Plasma metabolites of early-pregnant rats with mifepristone-induced implantation dysfunction given Jiawei Shoutai pill or water (HILIC, negative ion mode)

Mated Sprague-Dawley rats were gavaged daily on gestational days 1 to 6 with either Jiawei Shoutai pill, a seven-herb traditional Chinese formula that includes dodder seed, donkey-hide gelatin, Dipsacus, Salvia, Angelica, Cyperus and Taxillus, or with sterile water. Every rat received mifepristone on day 4. Mifepristone is a progesterone receptor antagonist that impairs endometrial receptivity, so both groups model embryo implantation dysfunction. Blood was collected on day 6, an hour after the last dose, and profiled by untargeted LC-MS.

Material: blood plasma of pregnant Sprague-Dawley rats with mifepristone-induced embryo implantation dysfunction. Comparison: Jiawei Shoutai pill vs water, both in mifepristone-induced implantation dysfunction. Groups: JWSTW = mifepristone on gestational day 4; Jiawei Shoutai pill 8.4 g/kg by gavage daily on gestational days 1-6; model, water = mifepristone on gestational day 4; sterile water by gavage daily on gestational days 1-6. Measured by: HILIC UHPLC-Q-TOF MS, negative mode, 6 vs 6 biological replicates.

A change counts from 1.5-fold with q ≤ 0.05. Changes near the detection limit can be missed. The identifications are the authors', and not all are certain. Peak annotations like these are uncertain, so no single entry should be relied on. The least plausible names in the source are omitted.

Of 94 compounds tested, 2 were higher and none lower in “JWSTW” than in “model, water”.

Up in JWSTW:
Molecule	Fold change	Replicates agreeing
Anserine	3.2-fold	6/6
N-Acetylalanine	2-fold	6/6

Anserine, a histidine-containing dipeptide made mainly in skeletal muscle, and N-acetylalanine were both higher with the herbal formula. Two metabolites alone should not be read as evidence for a specific pathway.